Metabolites detected by GC-MS in sediment pore water from seagrass meadows and nearby bare sediment

Pore water was drawn with a steel lance from marine sediments at several depths, both under seagrass meadows and in unvegetated sediment nearby. Most sampling was beneath the Mediterranean seagrass Posidonia oceanica off Elba, Italy, with further sites in Belize and the Baltic Sea. Samples were dried, derivatized and analysed by gas chromatography-mass spectrometry to identify small dissolved molecules. Seagrass roots live in largely oxygen-poor sediment and can release organic compounds into this surrounding water.

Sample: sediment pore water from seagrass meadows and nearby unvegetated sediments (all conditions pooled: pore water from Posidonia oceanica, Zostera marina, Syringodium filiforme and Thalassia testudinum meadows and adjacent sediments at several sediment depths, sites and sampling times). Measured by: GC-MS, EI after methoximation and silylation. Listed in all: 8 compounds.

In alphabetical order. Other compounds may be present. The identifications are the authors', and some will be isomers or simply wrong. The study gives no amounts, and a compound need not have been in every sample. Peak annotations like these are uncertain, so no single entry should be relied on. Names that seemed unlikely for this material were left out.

beta-Sitosterol
Fructose
Glycerol
Mannitol
MG 16:0
myo-Inositol
Sucrose
Trehalose

The identifications are dominated by sugars and sugar alcohols, namely sucrose, fructose, trehalose, mannitol and myo-inositol, alongside glycerol. Sucrose is the main sugar stored in seagrass tissues, and the plant sterol beta-sitosterol fits a plant-derived source. The list pools samples from inside and outside meadows, so it does not show where each compound is found.